**Metabolites of Penicillium italicum after UV plus red versus UV plus green light activation of a chitosan/TiO2/Ag film solution**

Penicillium italicum mycelium in potato dextrose broth was treated with a chitosan, titanium dioxide and silver composite film solution. The solution was activated by 365 nm UV combined with either red or green light for 90 minutes. Titanium dioxide is a photocatalyst that generates reactive oxygen species under light, and silver and chitosan are themselves antimicrobial. This comparison asks whether the colour of the accompanying visible light changes the fungal metabolite profile.

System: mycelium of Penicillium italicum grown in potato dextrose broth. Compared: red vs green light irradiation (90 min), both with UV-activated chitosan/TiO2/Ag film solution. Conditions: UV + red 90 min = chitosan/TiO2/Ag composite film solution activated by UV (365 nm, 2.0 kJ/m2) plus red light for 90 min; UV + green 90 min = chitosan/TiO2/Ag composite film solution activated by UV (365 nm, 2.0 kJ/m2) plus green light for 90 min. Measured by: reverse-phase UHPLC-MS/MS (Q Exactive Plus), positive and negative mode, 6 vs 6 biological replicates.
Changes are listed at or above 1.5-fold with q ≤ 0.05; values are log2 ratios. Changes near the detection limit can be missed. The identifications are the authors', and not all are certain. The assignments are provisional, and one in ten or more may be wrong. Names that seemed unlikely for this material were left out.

Of 184 compounds compared, none was higher and 1 lower in “UV + red 90 min” than in “UV + green 90 min”.

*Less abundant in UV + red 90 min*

| name | log2 ratio | replicates agreeing | q |
| --- | --- | --- | --- |
| PE 16:0_18:2 | -2.3 | 6/6 | 0.03 |

One metabolite passed the strict test: the phospholipid PE 16:0_18:2, which is lower after red light. In untreated mycelium it sits at about the red-light level, so the difference reflects a higher level in the green-light samples rather than a loss under red light.